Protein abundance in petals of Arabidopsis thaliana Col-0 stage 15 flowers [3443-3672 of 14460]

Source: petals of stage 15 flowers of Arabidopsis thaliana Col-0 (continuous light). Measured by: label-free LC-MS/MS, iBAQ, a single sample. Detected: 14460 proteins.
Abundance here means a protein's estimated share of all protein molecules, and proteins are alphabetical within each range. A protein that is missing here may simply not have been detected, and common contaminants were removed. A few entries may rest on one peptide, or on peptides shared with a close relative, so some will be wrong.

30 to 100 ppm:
gene	accession	protein
A36	Q4V3D2	Aspartic proteinase 36
ABC1K7	B9DGY1	Protein ACTIVITY OF BC1 COMPLEX KINASE 7, chloroplastic
ABCD1	Q94FB9	ABC transporter D family member 1
ACA10	Q9SZR1	Calcium-transporting ATPase 10, plasma membrane-type
ACER	Q94IB9	Alkaline ceramidase
ACP3	P25702	Acyl carrier protein 3, chloroplastic
AKR4C9	Q0PGJ6	NADPH-dependent aldo-keto reductase, chloroplastic
ALDH2C4	Q56YU0	Aldehyde dehydrogenase family 2 member C4
ALN	Q94AP0	Allantoinase
APL2	P55230	Glucose-1-phosphate adenylyltransferase large subunit 2, chloroplastic
APY1	Q9SQG2	Apyrase 1
ARAC1	Q38902	Rac-like GTP-binding protein ARAC1
ARL8B	Q93Y31	ADP-ribosylation factor-like protein 8b
At1g02080	AT1G02080	Uncharacterized protein At1g02080
At1g05270	AT1G05270	(thale cress) hypothetical protein
At1g10580	AT1G10580	Pre-mRNA-processing factor 17
At1g14210	AT1G14210	Uncharacterized protein
At1g14345	AT1G14345	NAD(P)-linked oxidoreductase superfamily protein
At1g19110	AT1G19110	Inter-alpha-trypsin inhibitor heavy chain-like protein
At1g19500	AT1G19500	Uncharacterized protein
At1g21065	AT1G21065	Uncharacterized protein At1g21065
At1g24000	P0C0B0	Uncharacterized protein At1g24000
At1g27350	AT1G27350	At1g27330
At1g28580	Q9FXJ2	GDSL esterase/lipase At1g28580
At1g33040	Q8LGC6	Nascent polypeptide-associated complex subunit alpha-like protein 5
At1g33170	Q9C884	Probable methyltransferase PMT18
AT1G42470	AT1G42470	
At1g43900	Q8VZN9	Probable protein phosphatase 2C 11
At1g64880	AT1G64880	S5 DRBM domain-containing protein
At1g69030	AT1G69030	BSD domain-containing protein
At1g74010	AT1G74010	strictosidine synthase
At1g78260	AT1G78260	RNA-binding (RRM/RBD/RNP motifs) family protein
At1g80930	AT1G80930	At1g80930/F23A5_23
At2g01600	Q8LBH2	Putative clathrin assembly protein At2g01600
At2g02570	AT2G02570	Nucleic acid binding/RNA binding protein
At2g14880	AT2G14880	DM2 domain-containing protein
At2g16930	AT2G16930	50S ribosomal protein L27
At2g20280	Q9SK74	Zinc finger CCCH domain-containing protein 21
At2g23820	AT2G23820	5'-deoxynucleotidase
At2g23900	AT2G23900	Putative polygalacturonase
At2g31350	Q9SID3	Hydroxyacylglutathione hydrolase 2, mitochondrial
At2g33840	Q8S9J2	Tyrosine--tRNA ligase 1, cytoplasmic
At2g34970	AT2G34970	Translation initiation factor eIF2B subunit epsilon
At2g35790	AT2G35790	(thale cress) hypothetical protein
At2g35810	AT2G35810	Ureidoglycolate hydrolase
At2g36290	AT2G36290	Alpha/beta-Hydrolases superfamily protein
At2g36835	AT2G36835	(thale cress) hypothetical protein
At2g37500	Q9ZUR7	Arginine biosynthesis bifunctional protein ArgJ, chloroplastic
At2g37690	AT2G37690	phosphoribosylaminoimidazole carboxylase
At2g39270	Q84JF7	Probable adenylate kinase 6, chloroplastic
At2g43780	AT2G43780	At2g43780/F18O19.11
At2g44525	AT2G44525	NADH dehydrogenase [ubiquinone] 1 alpha subcomplex assembly factor 3
At3g07565	AT3G07565	Myb-like domain-containing protein
At3g15810	Q9LVZ8	Protein LURP-one-related 12
At3g16190	Q93Z51	Probable inactive nicotinamidase At3g16190
At3g19240	AT3G19240	Dem protein
At3g19990	AT3G19990	Uncharacterized protein At3g19990
At3g21215	AT3G21215	RRM domain-containing protein
At3g22290	AT3G22290	Endoplasmic reticulum vesicle transporter protein
At3g23310	AT3G23310	non-specific serine/threonine protein kinase
At3g24360	Q9LK08	3-hydroxyisobutyryl-CoA hydrolase-like protein 4, mitochondrial
At3g27230	AT3G27230	At3g27230
At3g28040	Q9LRT1	Probably inactive leucine-rich repeat receptor-like protein kinase At3g28040
At3g28720	AT3G28720	(thale cress) hypothetical protein
At3g51000	AT3G51000	soluble epoxide hydrolase
At3g60810	AT3G60810	(thale cress) hypothetical protein
At3g63000	Q9LYC2	NPL4-like protein 1
At3g63260	AT3G63260	non-specific serine/threonine protein kinase
At4g00560	AT4G00560	NAD(P)-binding Rossmann-fold superfamily protein
At4g02480	AT4G02480	Uncharacterized protein At4g02480
At4g03020	AT4G03020	Transducin family protein
At4g04200	AT4G04200	Signal peptidase complex subunit 2
At4g15610	Q9FE29	CASP-like protein 1D1
At4g20460	Q9SUN3	Probable UDP-arabinose 4-epimerase 3
At4g22285	AT4G22285	Ubiquitin C-terminal hydrolases superfamily protein
At4g23500	AT4G23500	Pectin lyase-like superfamily protein
At4g23760	AT4G23760	CHCH domain-containing protein
At4g25315	AT4G25315	Uncharacterized protein
At4g27020	AT4G27020	AT4g27020/F10M23_360
At4g31530	AT4G31530	NAD(P)-binding domain-containing protein
At4g32285	Q8S9J8	Probable clathrin assembly protein At4g32285
At4g36440	AT4G36440	G-protein coupled receptor
At4g40042	AT4G40042	Signal peptidase complex subunit 1
At5g12940	AT5G12940	Leucine-rich repeat-containing N-terminal plant-type domain-containing protein
At5g15610	AT5G15610	Uncharacterized protein At5g15610
At5g18400	Q8L7Z3	Anamorsin homolog
At5g24460	AT5G24460	Uncharacterized protein
At5g27390	AT5G27390	PsbP C-terminal domain-containing protein
At5g42765	AT5G42765	Uncharacterized protein
AT5G44020	AT5G44020	
At5g44390	Q9FKU9	Berberine bridge enzyme-like 25
At5g45670	Q9FK75	GDSL esterase/lipase At5g45670
At5g47540	Q9FGK3	Putative MO25-like protein At5g47540
At5g47840	Q9FIJ7	Adenylate kinase 2, chloroplastic
At5g53070	AT5G53070	Large ribosomal subunit protein bL9c
AT5G54940	AT5G54940	
AT5G55210	AT5G55210	
At5g56590	Q9FJU9	Glucan endo-1,3-beta-glucosidase 13
At5g61220	AT5G61220	(thale cress) hypothetical protein
At5g64270	AT5G64270	Nuclear protein-like
AT5G64670	AT5G64670	
AT5G66860	AT5G66860	
At5g67150	AT5G67150	HXXXD-type acyl-transferase family protein
ATE1	AT1G13690	
ATG18A	Q93VB2	Autophagy-related protein 18a
BGLU25	O82772	Probable inactive beta-glucosidase 25
CALS10	Q9SJM0	Callose synthase 10
CBP20	Q9XFD1	Nuclear cap-binding protein subunit 2
CBSCBSPB3	Q9LF97	CBS domain-containing protein CBSCBSPB3
CBSX1	O23193	CBS domain-containing protein CBSX1, chloroplastic
CCB1	Q9LSE4	Protein COFACTOR ASSEMBLY OF COMPLEX C SUBUNIT B CCB1, chloroplastic
CDS5	Q9M001	Phosphatidate cytidylyltransferase 5, chloroplastic
CENH3	Q8RVQ9	Histone H3-like centromeric protein CENH3
CER3	Q8H1Z0	Very-long-chain aldehyde decarbonylase CER3
CML35	P30188	Probable calcium-binding protein CML35
COB	Q94KT8	Protein COBRA
COG4	Q8L838	Conserved oligomeric Golgi complex subunit 4
COG5	Q9C9V9	Conserved oligomeric Golgi complex subunit 5
CPK1	Q06850	Calcium-dependent protein kinase 1
CPN10-1	Q9M1C2	10 kDa chaperonin 1, chloroplastic
CSN6B	Q8W1P0	COP9 signalosome complex subunit 6b
DHDPS2	Q9FVC8	4-hydroxy-tetrahydrodipicolinate synthase 2, chloroplastic
DRT101	P57750	Phosphoacetylglucosamine mutase
DTX35	F4JTB3	Protein DETOXIFICATION 35
E1-BETA-2	O64688	Pyruvate dehydrogenase E1 component subunit beta-3, chloroplastic
emb1129	AT1G49400	
EMB2768	Q9M876	Tyrosine--tRNA ligase, chloroplastic/mitochondrial
EMB2769	AT3G13200	
EXPA24	Q9FL76	Expansin-A24
FIP37	Q9ZSZ8	FKBP12-interacting protein of 37 kDa
FIS1B	Q94CK3	Mitochondrial fission 1 protein B
FLA15	Q9FT45	Fasciclin-like arabinogalactan protein 15
FSD2	Q9LU64	Superoxide dismutase [Fe] 2, chloroplastic
FTIP3	Q9M2R0	FT-interacting protein 3
GATB	Q9FV81	Glutamyl-tRNA(Gln) amidotransferase subunit B, chloroplastic/mitochondrial
GCD1	Q9LVA9	Small ribosomal subunit protein mS75
GGT3	Q9M0G0	Glutathione hydrolase 3
GSTU18	Q9FUS9	Glutathione S-transferase U18
GYRBM	Q94BZ7	DNA gyrase subunit B, mitochondrial
HISN7	Q6NPM8	Bifunctional phosphatase IMPL2, chloroplastic
HMGA	Q43386	HMG-Y-related protein A
HMGB5	O49597	High mobility group B protein 5
HRD3A	Q9LM25	ERAD-associated E3 ubiquitin-protein ligase component HRD3A
INT4	O23492	Inositol transporter 4
INVB	Q9SW48	Probable alkaline/neutral invertase B
ISCA	Q9XIK3	Iron-sulfur assembly protein IscA, chloroplastic
KING1	Q8LBB2	SNF1-related protein kinase regulatory subunit gamma-1
KO	Q93ZB2	Ent-kaurene oxidase, chloroplastic
KOR	Q38890	Endoglucanase 25
LCR34	P82749	Putative defensin-like protein 142
LEA14	O03983	Probable desiccation-related protein LEA14
LHT2	Q9LRB5	Lysine histidine transporter 2
LLG1	Q9FKT1	GPI-anchored protein LLG1
LPP3	Q8LFD1	Putative lipid phosphate phosphatase 3, chloroplastic
LSM8	Q8VYI0	Sm-like protein LSM8
MES14	Q9FVW3	Putative methylesterase 14, chloroplastic
ML5	Q8VWF5	Protein MEI2-like 5
MUCI70	Q9FZ97	Probable hexosyltransferase MUCI70
NAC052	Q9SQY0	NAC domain containing protein 52
NDB1	Q1JPL4	External alternative NAD(P)H-ubiquinone oxidoreductase B1, mitochondrial
NUDT11	Q8LET2	Nudix hydrolase 11
NUDT16	Q9LHK1	Nudix hydrolase 16, mitochondrial
NUP58	Q8RWH9	Nuclear pore complex protein NUP58
NUP93A	O22224	Nuclear pore complex protein NUP93A
OPR1	Q8LAH7	12-oxophytodienoate reductase 1
ORP3B	Q9SR33	Oxysterol-binding protein-related protein 3B
OVA5	Q9LJE2	Lysine--tRNA ligase, chloroplastic/mitochondrial
P4H1	Q9ZW86	Prolyl 4-hydroxylase 1
P4H3	Q9LN20	Probable prolyl 4-hydroxylase 3
PAE9	B9DFR3	Pectin acetylesterase 9
PAP21	Q9LXI4	Purple acid phosphatase 21
PAP9	Q9M2P7	Probable plastid-lipid-associated protein 9, chloroplastic
PATROL1	Q8RX56	Protein unc-13 homolog
PBE2	Q9LIP2	Proteasome subunit beta type-5-B
PDX11	O80448	Pyridoxal 5'-phosphate synthase subunit PDX1.1
PER66	Q9LT91	Peroxidase 66
PHOX4	F4JTI1	Protein PHOX4
PRA1A1	Q9LZM7	PRA1 family protein A1
PRMT13	Q84W92	Probable histone-arginine methyltransferase 1.3
PRP31	Q8RXN6	U4/U6 small nuclear ribonucleoprotein Prp31 homolog
PUMP5	Q9SJY5	Mitochondrial uncoupling protein 5
PYRB	P49077	Aspartate carbamoyltransferase, chloroplastic
QPT	Q9ZU32	Nicotinate-nucleotide pyrophosphorylase [carboxylating], chloroplastic
RABE1D	Q9LZD4	Ras-related protein RABE1d
RABG3C	Q9LW76	Ras-related protein RABG3c
RALF23	Q9LUS7	Rapid alkalinization factor 23
RAR1	Q9SE33	Cysteine and histidine-rich domain-containing protein RAR1
RBG3	Q9FNR1	Glycine-rich RNA-binding protein 3, mitochondrial
RDL2	Q9LT77	Probable cysteine protease RDL2
RPI1	Q9C998	Probable ribose-5-phosphate isomerase 1
RPL21M	Q8L9A0	Large ribosomal subunit protein bL21m
RPL7D	Q9LHP1	Large ribosomal subunit protein uL30w
rps18	P56807	Small ribosomal subunit protein bS18c
RPS9M	Q8L6Z4	Small ribosomal subunit protein uS9m
RTNLB8	Q9SS37	Reticulon-like protein B8
SAG21	Q93WF6	Protein SENESCENCE-ASSOCIATED GENE 21, mitochondrial
SAT5	Q42538	Serine acetyltransferase 5
SCPL34	Q0WPR4	Serine carboxypeptidase-like 34
SCRL25	P82644	Putative defensin-like protein 231
SMC1	Q6Q1P4	Structural maintenance of chromosomes protein 1
SPP	Q9FIH8	Stromal processing peptidase, chloroplastic
SQE3	Q8VYH2	Squalene epoxidase 3
SYNC2	Q9SW95	Asparagine--tRNA ligase, cytoplasmic 2
SYNO	O48593	Asparagine--tRNA ligase, chloroplastic/mitochondrial
TAT	Q9LVY1	Tyrosine aminotransferase
TFIIB1	P48512	Transcription initiation factor IIB-1
TH1	Q5M731	Thiamine biosynthetic bifunctional enzyme TH1, chloroplastic
TOC33	O23680	Translocase of chloroplast 33, chloroplastic
TOM2A	Q9C5W7	Tobamovirus multiplication protein 2A
TRI	Q9ZW16	Tropinone reductase homolog At2g29330
TTM1	Q9C9B9	Inorganic pyrophosphatase TTM1
UBP1A	Q9SYG4	Oligouridylate-binding protein 1A
UGT80B1	Q9XIG1	Sterol 3-beta-glucosyltransferase UGT80B1
UGT85A2	Q9ZWJ3	UDP-glycosyltransferase 85A2
UGT89B1	Q9C9B0	Flavonol 3-O-glucosyltransferase UGT89B1
UXS4	Q8S8T4	UDP-glucuronic acid decarboxylase 4
VAMP714	Q9FMR5	Vesicle-associated membrane protein 714
VAMP727	Q9M376	Vesicle-associated membrane protein 727
VHA-G3	Q9SZH0	V-type proton ATPase subunit G3
VIPP1	O80796	Membrane-associated protein VIPP1, chloroplastic
VPS26A	Q9FJD0	Vacuolar protein sorting-associated protein 26A
VPS41	P93043	Vacuolar protein sorting-associated protein 41 homolog
VPS51	Q0WQ75	Vacuolar protein sorting-associated protein 51 homolog
WEB1	O48724	Protein WEAK CHLOROPLAST MOVEMENT UNDER BLUE LIGHT 1
XCT	Q8H110	Protein XAP5 CIRCADIAN TIMEKEEPER
XI-E	F4HWY6	Myosin-11
XI-K	F4K5J1	Myosin-17
XTH8	Q8L9A9	Probable xyloglucan endotransglucosylase/hydrolase protein 8
XYL2	F4J6T7	Putative alpha-xylosidase 2
YIP4B	Q93VH1	Protein YIP4b